# N-Formylkynurenine

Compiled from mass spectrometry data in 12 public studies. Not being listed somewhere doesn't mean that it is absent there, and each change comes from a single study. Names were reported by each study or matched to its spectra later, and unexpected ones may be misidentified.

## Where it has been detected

  blood serum (Mus musculus) — 2 studies
  blood plasma (Homo sapiens) — 1 study
  urine (Homo sapiens) — 1 study
  colostrum (Homo sapiens) — 1 study
  colon (Homo sapiens) — 1 study
  Panc 10.05 cells (Homo sapiens) — 1 study
  colon (Macaca fascicularis) — 1 study
  liver (Mus musculus) — 1 study
  colon contents (Mus musculus) — 1 study

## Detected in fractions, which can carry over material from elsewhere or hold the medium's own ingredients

  gastric cancer organoids, culture medium (Homo sapiens) — 1 study

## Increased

  left colon tissue from colorectal cancer patients; left-sided tubular adenocarcinoma vs matched normal colon: 5.4× (n=10)
  BHI culture supernatant of Parabacteroides distasonis NSP007; live P. distasonis culture vs heat-killed inoculum (24 h in BHI): 3× (n=3)
  pancreatic tissue from patients with pancreatic ductal adenocarcinoma; PDAC tumor vs non-tumor pancreatic tissue: 1.7× (n=33)

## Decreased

  blood serum of 87-week-old female C57BL/6J mice; calorie restriction (fasted overnight) vs ad libitum feeding (not fasted): 2× (n=8)